== Caffeoyl-dihydrocaffeoyl spermidine ==

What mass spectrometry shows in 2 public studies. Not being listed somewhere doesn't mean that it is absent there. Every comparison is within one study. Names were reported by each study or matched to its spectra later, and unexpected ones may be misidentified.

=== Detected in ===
• bud (Lycium barbarum) — 1 study
• root (Nicotiana tabacum) — 1 study

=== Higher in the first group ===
• roots of Nicotiana tabacum plants grown in rhizoboxes; chemical plus bio-organic fertilizer vs chemical fertilizer alone: 11× (n=3)
• roots of Nicotiana tabacum plants grown in rhizoboxes; chemical plus organic fertilizer vs chemical fertilizer alone: 6.7× (n=3)